## Lipids detected in inner-layer back fat of wild-type Wuzhishan pigs by negative-ion LC-MS

Pig back fat forms distinct outer and inner subcutaneous layers separated by a fascia, and this sample is the inner layer. It came from 11-month-old female wild-type Wuzhishan pigs after a 24-hour fast, which served as controls for pigs lacking apolipoprotein E and the LDL receptor. Extracts were run on a C30 reversed-phase column in negative-ion mode, which suits fatty acids and lysophospholipids better than triacylglycerols.

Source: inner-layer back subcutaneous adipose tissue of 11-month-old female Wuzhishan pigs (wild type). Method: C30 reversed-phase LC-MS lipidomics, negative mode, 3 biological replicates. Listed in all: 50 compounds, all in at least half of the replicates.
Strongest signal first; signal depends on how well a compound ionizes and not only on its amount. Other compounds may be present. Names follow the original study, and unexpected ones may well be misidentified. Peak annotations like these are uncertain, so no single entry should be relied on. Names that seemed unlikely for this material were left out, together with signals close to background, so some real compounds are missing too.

| compound | found in |
| --- | --- |
| Oleic acid | 3/3 |
| LPE 20:4 | 3/3 |
| Arachidonic acid | 3/3 |
| TG 18:0_18:1_18:1 | 2/3 |
| LPC 18:2 | 3/3 |
| Docosapentaenoic acid | 3/3 |
| LPE 18:1 | 3/3 |
| Stearic acid | 3/3 |
| FA 20:2 | 3/3 |
| Palmitic acid | 3/3 |
| DG 18:1_18:1 | 3/3 |
| TG 18:2_18:2_18:3 | 3/3 |
| LPC 18:1 | 3/3 |
| Gondoic acid | 3/3 |
| MG 18:0 | 3/3 |
| Adrenic acid | 3/3 |
| Cer 18:1;O2/16:0 | 3/3 |
| DG 18:1_18:2 | 3/3 |
| MG 16:0 | 3/3 |
| LPC 16:0 | 3/3 |
| LPC 20:4 | 3/3 |
| DG 16:1_18:1 | 3/3 |
| PE P-18:0/20:5 | 3/3 |
| PE P-18:1/22:6 | 3/3 |
| Cholesterol sulfate | 3/3 |
| LPE 22:4 | 3/3 |
| Palmitoleic acid | 3/3 |
| LPI 20:4 | 3/3 |
| Cer 18:1;O2/18:0 | 3/3 |
| Cer 18:1;O2/20:0 | 3/3 |
| HexCer 18:1;O2/16:0 | 3/3 |
| LPC 20:3 | 3/3 |
| PE P-18:0_20:4 | 3/3 |
| LPE 16:0 | 3/3 |
| Gb3 18:1;O2/16:0 | 3/3 |
| PE 16:0_22:6 | 3/3 |
| Dihomo-gamma-linolenic acid | 3/3 |
| PE P-18:0/22:6 | 3/3 |
| PS 18:1_22:6 | 3/3 |
| GM3 18:1;O2/16:0 | 3/3 |
| LPE 16:1 | 3/3 |
| Docosahexaenoic acid | 3/3 |
| LPC 16:1 | 3/3 |
| PE P-16:0/16:1 | 3/3 |
| LPE 22:6 | 3/3 |
| LPC 22:5 | 3/3 |
| Myristic acid | 3/3 |
| FA 24:1 | 3/3 |
| Palmitoylethanolamide | 3/3 |
| CAR 18:1 | 2/3 |

After oleic acid, arachidonoyl lysophosphatidylethanolamine, arachidonic acid, a stearoyl-dioleoyl triacylglycerol and linoleoyl lysophosphatidylcholine are the most intense signals.